Stool metabolites of 3-month-old human infants compared with their mothers, positive-ion LC-MS

Paired stool samples from infants and their mothers were collected at home about three months after delivery. They were analysed by untargeted reverse-phase LC-MS in positive-ion mode. Infant stool reflects a milk diet and an immature gut microbiota. Adult stool reflects a mixed diet and a mature microbial community.

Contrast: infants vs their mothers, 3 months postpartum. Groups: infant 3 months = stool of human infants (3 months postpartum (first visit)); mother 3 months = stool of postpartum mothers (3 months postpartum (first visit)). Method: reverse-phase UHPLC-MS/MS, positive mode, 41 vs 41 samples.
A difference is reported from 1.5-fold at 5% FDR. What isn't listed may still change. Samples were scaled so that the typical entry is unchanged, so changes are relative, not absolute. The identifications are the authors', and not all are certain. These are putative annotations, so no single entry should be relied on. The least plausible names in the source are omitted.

Of 101 compounds tested, 13 were higher and 25 lower in “infant 3 months” than in “mother 3 months”.

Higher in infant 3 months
Lacto-N-tetraose — 150×
CAR 10:0 — 66×
3-Methyluric acid — 19×
Cystine — 16×
CAR 8:0 — 16×
Creatine — 12×
2-Methylbutyrylcarnitine — 11×
N-Acetylaspartic acid — 6.9×
CAR 14:0 — 3.4×
Carnitine — 2.8×
LPE 18:0 — 2.6×
SDMA — 2.2×
N6-Acetyllysine — 1.5×

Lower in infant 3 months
Daidzein — 140×
Val-Phe — 120×
Stercobilin — 48×
Cyclo(Pro-Tyr) — 43×
Biotin — 19×
Asp-Lys — 15×
Dihydrodaidzein — 12×
Gln-Val — 8.8×
Val-Val — 7.7×
LPE 18:2 — 7.3×
Leu-Val — 6.9×
Ile-Trp — 6×
Glu-Trp — 5.9×
Ile-Thr — 5.8×
Asn-Val — 5.6×
Ile-Val — 5.1×
5-Hydroxyindoleacetic acid — 4.1×
His-Trp — 2.7×
Asn-Phe — 2.6×
Lys-Leu — 2.3×
7-Ketolithocholic acid — 2.3×
Hypoxanthine — 2.2×
N2-Acetylornithine — 2.1×
Gly-Ile — 2×
LPC 18:2 — 1.9×

The milk oligosaccharide lacto-N-tetraose and several acylcarnitines, especially the medium-chain CAR 8:0 and CAR 10:0, are higher in the infants. Stercobilin, a bacterial breakdown product of bilirubin, is much lower in infants, as expected while bilirubin-reducing bacteria are still scarce. The soy isoflavone daidzein and its bacterial product dihydrodaidzein are lower too, consistent with differences in diet.